**Metabolites identified in serum of male C57BL/6 mice by reverse-phase LC-MS (positive mode)**

Serum from male C57BL/6 mice was profiled by untargeted reverse-phase liquid chromatography–mass spectrometry in positive ion mode. The mice were housed at either standard (about 60%) or high (about 90%) relative humidity for 7, 14 or 28 days, in a study of how environmental dampness affects the gut microbiota and host metabolism. The names here were reported for all samples together and carry no amounts.

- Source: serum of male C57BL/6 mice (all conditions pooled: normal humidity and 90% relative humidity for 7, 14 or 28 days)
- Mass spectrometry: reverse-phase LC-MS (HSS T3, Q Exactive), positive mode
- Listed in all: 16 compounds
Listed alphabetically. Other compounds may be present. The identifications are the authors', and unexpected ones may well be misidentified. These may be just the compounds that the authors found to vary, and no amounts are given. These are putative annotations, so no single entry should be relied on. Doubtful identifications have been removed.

CAR 16:0; Carnitine; Choline; Indole-3-propionic acid; Indolelactic acid; Isoleucine; LPC 14:0; Lysine; Palmitoylethanolamide; Pantothenic acid; Phenylacetylglycine; Proline; Retinol; Sphingosine; Trimethylamine N-oxide; Valine.

Alongside amino acids, carnitines, choline and lysophospholipids, the list includes compounds that come largely or wholly from gut bacteria: indole-3-propionic acid from tryptophan, phenylacetylglycine from phenylalanine, and trimethylamine N-oxide, which the liver makes from bacterial trimethylamine. Their presence shows that host–microbe co-metabolites are detectable in this serum.